Title: 1-Aminocyclopropanecarboxylic acid

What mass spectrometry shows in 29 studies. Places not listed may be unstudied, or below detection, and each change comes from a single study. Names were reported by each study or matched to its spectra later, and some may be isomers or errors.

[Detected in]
- leaf (Camellia sinensis): 2 studies
- leaf (Arabidopsis thaliana): 1 study
- cell suspension culture (Arabidopsis thaliana): 1 study
- shoot (Arachis hypogaea): 1 study
- leaf (Avena sativa): 1 study
- mesophyll cells (Brassica napus): 1 study
- seed (Chenopodium quinoa): 1 study
- pistil (Clematis): 1 study
- root (Cucurbita pepo): 1 study
- xylem (Dalbergia odorifera): 1 study
- floral nectar (Eriobotrya japonica): 1 study
- honey (Eriobotrya japonica): 1 study
- fruit (Fragaria x ananassa): 1 study
- leaf (Ginkgo biloba): 1 study
- hypocotyl (Glycine max with Rhizoctonia solani): 1 study
- urine (Homo sapiens): 1 study
- leaf (Lolium perenne): 1 study
- bud (Lycium barbarum): 1 study
- flower bud (Malus domestica): 1 study
- leaf (Nicotiana benthamiana): 1 study
- seed (Oryza sativa): 1 study
- rhizome (Paris polyphylla): 1 study
- leaf (Polygonatum kingianum): 1 study
- fruit (Solanum lycopersicum): 1 study
- leaf (Solanum tuberosum): 1 study
- anther (Triticum aestivum with Fusarium graminearum): 1 study
- leaf (Zea mays): 1 study

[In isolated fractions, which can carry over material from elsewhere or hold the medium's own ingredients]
- cell suspension culture, soluble fraction (Arabidopsis thaliana): 1 study

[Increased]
- 70 vs 30 days after pollination [embryos of developing Juglans mandshurica fruit]: 3.3-fold (n=3)
- 14 vs 10 days after flowering, cultivar Nipponbare [developing grains of field-grown Oryza sativa]: 1.8-fold (n=4)
- 10 vs 7 days after flowering, cultivar Nongken 58 [developing grains of field-grown Oryza sativa]: 2-fold (n=4)

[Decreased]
- 48 h re-watering vs 96 h PEG-6000 osmotic stress [leaves of Zea mays B73 seedlings]: 2-fold (n=3)
- 14 vs 10 days after flowering, cultivar 9311 [developing grains of field-grown Oryza sativa]: 2.3-fold (n=4)
- 28 vs 14 days after flowering, cultivar Nipponbare [developing grains of field-grown Oryza sativa]: 5.3-fold (n=4)
- 42 vs 28 days after flowering, cultivar Nipponbare [developing grains of field-grown Oryza sativa]: 1.6-fold (n=4)
- 14 vs 10 days after flowering, cultivar Nongken 58 [developing grains of field-grown Oryza sativa]: 3-fold (n=4)
- salt stress then 3-day recovery vs no salt [shoots of hydroponically grown peanut (Arachis hypogaea cv. Luhua 14) seedlings]: 2.4-fold (n=6)